# S-Methylergothioneine

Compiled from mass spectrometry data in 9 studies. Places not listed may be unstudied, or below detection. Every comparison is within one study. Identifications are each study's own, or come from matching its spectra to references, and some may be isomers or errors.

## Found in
• blood (Homo sapiens): 7 studies
• red blood cells (Homo sapiens): 3 studies
• urine (Homo sapiens): 1 study
• blood plasma (Homo sapiens): 1 study
• liver (Mus musculus): 1 study
• cultured cells (Schizosaccharomyces pombe): 1 study

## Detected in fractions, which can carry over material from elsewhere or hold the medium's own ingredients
• red blood cells, erythrocytes (Homo sapiens): 1 study

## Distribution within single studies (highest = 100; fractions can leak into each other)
• Homo sapiens: red blood cells 100, blood 83, blood plasma 1
• Homo sapiens: red blood cells 100, blood 63, blood plasma 1

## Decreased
• human venous whole blood; dementia vs healthy elderly: 3.8-fold (n=8)

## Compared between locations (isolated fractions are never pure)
• Homo sapiens; plasma vs whole blood: 50-fold lower (n=4)
• Homo sapiens; red blood cells vs plasma: 45-fold higher (n=3)
• Homo sapiens; red blood cell fraction vs plasma: 270-fold higher (n=4)